## Metabolites in fine roots of Galium mollugo (hedge bedstraw) from a grassland biodiversity experiment

Hedge bedstraw belongs to the madder family (Rubiaceae), whose roots are known for anthraquinone pigments. Fine roots attached to individual plants were recovered from soil cores in plots of the Jena Experiment, a German grassland experiment with plots of 1 to 60 species. Washed roots were frozen, freeze-dried, extracted in aqueous methanol and profiled by untargeted reversed-phase LC-MS in positive mode. Plants from plots of differing species richness are considered together.

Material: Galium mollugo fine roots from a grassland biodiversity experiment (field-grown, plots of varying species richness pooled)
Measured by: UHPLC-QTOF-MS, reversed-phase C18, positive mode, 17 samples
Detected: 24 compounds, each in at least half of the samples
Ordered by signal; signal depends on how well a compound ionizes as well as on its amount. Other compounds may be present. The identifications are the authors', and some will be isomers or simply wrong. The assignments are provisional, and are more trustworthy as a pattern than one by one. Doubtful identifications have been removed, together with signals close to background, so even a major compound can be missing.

| name | seen in |
| --- | --- |
| Glutamic acid | 17/17 |
| Glutamine | 15/17 |
| Asparagine | 10/17 |
| Sinapic acid | 17/17 |
| LPC 16:0 | 17/17 |
| Asperuloside | 17/17 |
| LPE 18:2 | 17/17 |
| Vanillic acid | 17/17 |
| Adenine | 17/17 |
| LPE 16:0 | 17/17 |
| Coumaric acid | 16/17 |
| Arginine | 17/17 |
| Aspartic acid | 16/17 |
| 13-HOTrE | 17/17 |
| Tyrosine | 17/17 |
| Pantothenic acid | 17/17 |
| Roseoside | 17/17 |
| LPE 18:3 | 17/17 |
| Vanillin | 17/17 |
| LPE 18:1 | 17/17 |
| Ferulic acid | 14/17 |
| MGMG 18:2 | 15/17 |
| Luteolin 7-glucoside | 12/17 |
| 1-O-Sinapoylglucose | 12/17 |

Glutamate, glutamine and asparagine rank high among the annotated compounds, with the phenolic acids sinapic and vanillic acid. The Rubiaceae iridoid asperuloside is annotated in these roots. All names are putative spectral assignments.